CoA-glutathione

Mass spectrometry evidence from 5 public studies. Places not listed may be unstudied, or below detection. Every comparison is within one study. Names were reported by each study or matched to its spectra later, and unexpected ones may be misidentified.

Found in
Ramos cells (Homo sapiens); 1 study
lens (Mus musculus); 1 study
lens fiber cells (Mus musculus); 1 study
liver (Mus musculus); 1 study
skeletal muscle (Mus musculus); 1 study
visceral white adipose tissue (Mus musculus); 1 study
heart (Sus scrofa); 1 study

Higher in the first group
high-fat diet vs standard diet, wild type — skeletal muscle of adult male C57BL/6J mice — 3.2-fold (n=5)